== Cetobacterium somerae supplementation in high-fat-fed largemouth bass: intestinal-content metabolites (negative mode) ==

Largemouth bass on a high-fat diet received feed with or without Cetobacterium somerae LY-01, a Fusobacteriaceae member that is a dominant gut bacterium of many freshwater fish and is studied as a probiotic. Intestinal contents, pooled from several fish per replicate, were profiled by untargeted negative-mode LC-MS.

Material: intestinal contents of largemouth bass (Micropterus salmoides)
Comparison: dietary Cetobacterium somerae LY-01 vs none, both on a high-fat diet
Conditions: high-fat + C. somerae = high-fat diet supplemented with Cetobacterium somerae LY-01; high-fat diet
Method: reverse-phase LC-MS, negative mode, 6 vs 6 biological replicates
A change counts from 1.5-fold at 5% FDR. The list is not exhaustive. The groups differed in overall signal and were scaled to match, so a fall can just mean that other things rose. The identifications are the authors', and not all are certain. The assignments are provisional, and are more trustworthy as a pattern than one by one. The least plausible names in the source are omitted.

Of 99 compounds tested, none was higher and 4 lower in “high-fat + C. somerae” than in “high-fat diet”.

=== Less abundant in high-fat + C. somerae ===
gamma-Glu-Glu | 2.4×, 6/6 agree, q=0.03
Glu-Ala | 2×, 6/6 agree, q=0.03
Glutamine | 1.9×, 6/6 agree, q=0.03
Xanthosine | 1.8×, 6/6 agree, q=0.04

The compounds that pass the test are all lower with the bacterium: gamma-Glu-Glu, Glu-Ala, glutamine and xanthosine. Three of these are raised by the high-fat diet relative to the control diet, so supplementation brings them back toward control levels.